Pro-Thr

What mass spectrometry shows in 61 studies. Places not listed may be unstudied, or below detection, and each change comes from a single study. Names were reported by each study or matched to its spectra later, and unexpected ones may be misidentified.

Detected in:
* feces (Mus musculus): 12 studies
* feces (Homo sapiens): 5 studies
* colon contents (Mus musculus): 4 studies
* cecal contents (Mus musculus): 2 studies
* feces (Rattus norvegicus): 2 studies
* intestinal contents (Acrossocheilus fasciatus): 1 study
* abdomen (Apis mellifera): 1 study
* whole plant (Arabidopsis thaliana): 1 study
* fruiting body (Auricularia heimuer): 1 study
* whole larva (Bombyx mori): 1 study
* liver (Bos grunniens): 1 study
* rumen fluid (Bos grunniens): 1 study
* feces (Bos taurus): 1 study
* head (Drosophila melanogaster): 1 study
* liver (Eleutheronema tetradactylum): 1 study
* jejunal contents (Gallus gallus): 1 study
* cultured cells (Hannaella zeae): 1 study
* cultured cells (Helicobacter pylori): 1 study
* colorectal tumor (Homo sapiens): 1 study
* HK-2 cells (Homo sapiens): 1 study
* urine (Homo sapiens): 1 study
* colorectum (Homo sapiens): 1 study
* cultured cells (Komagataella phaffii): 1 study
* hemolymph plasma (Litopenaeus vannamei with Vibrio parahaemolyticus): 1 study
* feces (Mus musculus with Romboutsia ilealis): 1 study
* hepatocellular carcinoma (Mus musculus): 1 study
* colon (Mus musculus): 1 study
* feces (Mus musculus with Saccharomyces boulardii): 1 study
* blood serum (Mus musculus): 1 study
* colonic contents (Mus musculus): 1 study
* gut contents (Mus musculus): 1 study
* intestinal contents (Mus musculus): 1 study
* intestinal contents (Mus musculus with Escherichia coli): 1 study
* rumen fluid (Ovis aries): 1 study
* feces (Rhinolophus ferrumequinum): 1 study
* cultured cells (Salmonella enterica): 1 study
* liver (Silurus meridionalis): 1 study
* intestinal contents (Siniperca chuatsi): 1 study
* feces (Trachemys scripta elegans): 1 study
* mycelium (Verticillium dahliae): 1 study

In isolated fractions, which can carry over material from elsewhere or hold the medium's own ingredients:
* cell suspension culture, soluble fraction (Arabidopsis thaliana): 1 study
* urine, extracellular vesicles (Homo sapiens): 1 study
* cultured cells, culture medium (Lacticaseibacillus rhamnosus): 1 study
* cultured cells, culture medium (Saccharomyces cerevisiae): 1 study
* cultured cells, culture medium (Saccharomyces cerevisiae with Weissella confusa): 1 study
* cultured cells, culture medium (Weissella confusa): 1 study

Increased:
* sarafloxacin-resistant vs susceptible strain evolved from the same parent — Salmonella enterica serovar Typhimurium CICC21484 cells grown in LB to exponential phase — 1.9-fold (n=6)

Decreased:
* early supplementary milk replacer vs sow's milk only — jejunal contents of 21-day-old Bamei suckling piglets — 1.8-fold (n=17)